Title: PI 36:1

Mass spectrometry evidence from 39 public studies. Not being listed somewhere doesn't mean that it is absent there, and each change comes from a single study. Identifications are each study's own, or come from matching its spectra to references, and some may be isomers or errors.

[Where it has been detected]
blood plasma (Homo sapiens)  7 studies
liver (Mus musculus)  2 studies
whole body (Anopheles coluzzii with Plasmodium falciparum)  1 study
semen (Capra hircus)  1 study
MDA-MB-468 cells (Homo sapiens)  1 study
skeletal muscle (Homo sapiens)  1 study
iPSC-derived brain organoids (Homo sapiens)  1 study
heart left ventricle (Homo sapiens)  1 study
neuroblastoma PDX-derived organoid cells (Homo sapiens)  1 study
blood serum (Homo sapiens)  1 study
breast milk (Homo sapiens)  1 study
meningioma (Homo sapiens)  1 study
esophageal squamous cell carcinoma cells (Homo sapiens)  1 study
brain organoids (Homo sapiens)  1 study
monocyte-derived macrophages (Homo sapiens with Mycobacterium tuberculosis)  1 study
sperm (Mus musculus)  1 study
gastrocnemius muscle (Mus musculus)  1 study
spleen B cells (Mus musculus)  1 study
inguinal white adipose tissue (Mus musculus)  1 study
C2C12 cells (Mus musculus)  1 study
hepatocytes (Mus musculus)  1 study
heart (Mus musculus)  1 study
inner ear (Mus musculus)  1 study
brown adipose tissue (Mus musculus)  1 study
kidney (Mus musculus)  1 study
colon contents (Mus musculus)  1 study
colon contents (Mus musculus with Trichinella spiralis)  1 study
alveolar macrophages (Mus musculus)  1 study
INS-1 cells (Rattus norvegicus)  1 study
cultured cells (Saccharomyces cerevisiae)  1 study
cultured cells (Schizosaccharomyces pombe)  1 study
oocytes (Sus scrofa)  1 study
bloodstream form (Trypanosoma brucei)  1 study

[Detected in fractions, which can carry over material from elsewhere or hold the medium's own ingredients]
glioblastoma stem cells, culture medium (Homo sapiens)  1 study
glioblastoma stem cells, culture medium (Homo sapiens with Rattus norvegicus)  1 study
brain organoids, culture medium (Rattus norvegicus)  1 study

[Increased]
mouse C2C12 cells | brown adipocyte-like differentiation (96 h) vs undifferentiated, wild type | 2.2x (n=3)
Schizosaccharomyces pombe cells | cwh43 G753R mutant vs wild type | 3.3x (n=4)

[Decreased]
mouse C2C12 cells | Scd1 knockout vs wild type, both differentiated for 96 h | 12x (n=3)
mouse C2C12 cells | Scd1 knockout vs wild type, both differentiated with 10 µM oleic acid | 11x (n=3)
heart of mice | nicotinamide riboside chow (8 weeks) vs control chow, wild type | 1.6x (n=5)